**Metabolites of stationary-phase versus exponentially growing Leishmania lainsoni promastigotes (HILIC LC-MS, positive mode)**

Leishmania lainsoni promastigotes, the flagellated insect-stage form, were grown in serum-supplemented M199 at 26 °C. They were harvested either while dividing in exponential phase or after reaching stationary phase, when the cells become quiescent: they stop proliferating and scale back biosynthesis. Viable cells were enriched on a density gradient, and equal cell numbers were extracted, so the values compare amounts per cell.

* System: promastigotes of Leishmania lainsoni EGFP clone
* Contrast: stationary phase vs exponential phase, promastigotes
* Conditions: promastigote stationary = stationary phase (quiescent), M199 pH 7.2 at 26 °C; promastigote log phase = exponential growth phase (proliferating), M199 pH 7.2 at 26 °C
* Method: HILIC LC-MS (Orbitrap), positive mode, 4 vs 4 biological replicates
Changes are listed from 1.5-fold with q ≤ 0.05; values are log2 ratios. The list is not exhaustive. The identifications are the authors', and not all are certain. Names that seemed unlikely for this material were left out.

Of 29 compounds compared, 2 were higher and 11 lower in “promastigote stationary” than in “promastigote log phase”.

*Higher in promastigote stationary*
Guanine: +3.0, 4/4 agree; N-Acetylornithine: +1.9, 4/4 agree.

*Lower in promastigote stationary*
GABA: -3.5, 4/4 agree; Xanthine: -2.6, 4/4 agree; Betaine: -2.2, 4/4 agree; Adenosine: -2.1, 4/4 agree; Proline: -1.8, 4/4 agree; Leucine: -1.8, 4/4 agree; Carnitine: -1.8, 4/4 agree; 5'-Methylthioadenosine: -1.5, 4/4 agree; Methionine: -1.5, 4/4 agree; Hypoxanthine: -1.2, 4/4 agree; Glutamic acid: -1.0, 4/4 agree.

Nearly all the changed metabolites are lower in stationary cells, among them amino acids such as proline, leucine, methionine and glutamate, along with GABA, carnitine and betaine. This matches the general shrinking of the metabolome in quiescence. Guanine and N-acetylornithine rise instead. The rise in guanine contrasts with the fall of the purine bases xanthine and hypoxanthine and the nucleoside adenosine, which may reflect purine breakdown or salvage in non-dividing cells.